Negative-mode LC-MS metabolite survey of rectal contents from healthy Saanen dairy goats

Rectal contents were collected from healthy Saanen dairy goats kept under the same intensive housing. They served as controls in a study of diarrhea in the herd. The material is a mix of undigested feed, host secretions and gut microbes, so its small molecules reflect diet, host metabolism and microbial activity together. Metabolites were extracted in methanol and profiled by untargeted reversed-phase LC-MS in negative ion mode.

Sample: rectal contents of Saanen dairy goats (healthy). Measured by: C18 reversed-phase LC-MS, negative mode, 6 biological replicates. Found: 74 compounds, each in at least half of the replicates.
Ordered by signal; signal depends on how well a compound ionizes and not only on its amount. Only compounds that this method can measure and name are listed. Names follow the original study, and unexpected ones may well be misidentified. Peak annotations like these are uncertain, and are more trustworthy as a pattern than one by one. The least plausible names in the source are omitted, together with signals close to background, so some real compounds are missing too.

Azelaic acid; 7-Ketolithocholic acid; Xanthine; Lithocholic acid; Cholic acid; Arachidonic acid; Arachidic acid; Pentadecanoic acid.
Ketoleucine; 3-Hydroxybenzoic acid; Uridine; Adipic acid; Ribose; Palmitoleic acid; Palmitic acid; Deoxyguanosine.
Pantothenic acid; Citrulline; Stearic acid; Gluconic acid; Succinic acid; 9,10-DiHOME; Xylose; Myristic acid.
Galacturonic acid; FA 20:2; Lauric acid; 3-Methyl-2-oxobutanoic acid; 2-Oxoglutaric acid; 13-HODE; Malic acid; Docosapentaenoic acid.
Dihomo-gamma-linolenic acid; 2-Hydroxyglutaric acid; Threonine; 4-Hydroxybenzoic acid; Nonanoic acid; Ferulic acid; Taurine; Glutaric acid.
Fucose; FA 20:1; Serine; Glyceric acid; Glucuronic acid; Quinic acid; LPE 18:1; 2-Aminoadipic acid.
2-Hydroxycaproic acid; 1-Methyladenosine; Glutamine; 2-Hydroxyvaleric acid; Fumaric acid; Glycocholic acid; Citramalic acid; LPC 18:1.
2-Hydroxy-3-methylbutyric acid; 2-Hydroxybutyric acid; Protocatechuic acid; LPC 18:0; Chenodeoxycholic acid; AMP; LPC 16:0; Indolelactic acid.
5-Aminopentanoic acid; UMP; Citric acid; Glycodeoxycholic acid; 3-Ureidopropionic acid; LPE 18:2; Allantoic acid; Carbamoylaspartic acid.
CMP; GMP.

Azelaic acid, a nine-carbon dicarboxylic acid, is the strongest signal. Bile acids rank near the top, including the microbially derived secondary bile acids lithocholic and 7-ketolithocholic acid alongside cholic acid. Free long-chain fatty acids such as arachidonic, arachidic, pentadecanoic and palmitic acid are also prominent, as is the purine breakdown product xanthine.